Title: Lipid changes after MBOAT7 targeting in human OVCAR-8 ovarian carcinoma cells

MBOAT7 (also called LPIAT1) is an acyltransferase that attaches arachidonoyl-CoA to lysophosphatidylinositol. It is the main route by which arachidonate enters phosphatidylinositol. OVCAR-8 ovarian carcinoma cells carrying an empty vector were edited with CRISPR guides against MBOAT7, kept as a bulk population, and compared with cells given a non-targeting guide. Whole-cell lipids were measured by reverse-phase LC-MS in positive mode.

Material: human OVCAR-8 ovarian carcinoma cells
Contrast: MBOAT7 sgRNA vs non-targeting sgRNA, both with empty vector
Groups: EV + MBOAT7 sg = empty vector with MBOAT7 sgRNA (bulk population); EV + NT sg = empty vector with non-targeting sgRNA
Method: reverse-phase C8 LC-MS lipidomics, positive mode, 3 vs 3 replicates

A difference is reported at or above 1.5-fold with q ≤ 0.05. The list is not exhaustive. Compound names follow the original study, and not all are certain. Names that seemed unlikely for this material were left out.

Of 162 compounds compared, 7 were higher and 2 lower in “EV + MBOAT7 sg” than in “EV + NT sg”.

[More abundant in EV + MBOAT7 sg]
CE 22:4: 1.9-fold, 3/3 agree; TG 48:4: 1.9-fold, 3/3 agree; DG 32:1: 1.7-fold, 3/3 agree; CE 22:5: 1.6-fold, 3/3 agree; LPC 24:0: 1.6-fold, 3/3 agree; DG 32:0: 1.5-fold, 3/3 agree; DG 30:0: 1.5-fold, 3/3 agree.

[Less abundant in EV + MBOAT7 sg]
DG 38:4: 2.2-fold, 3/3 agree; PI 38:4: 2.1-fold, 3/3 agree.

PI 38:4 and DG 38:4 both fall about twofold. Meanwhile, polyunsaturated cholesteryl esters CE 22:4 and CE 22:5 and several short saturated or monounsaturated diacylglycerols rise. The edited cells are a bulk population, so some may retain MBOAT7 activity.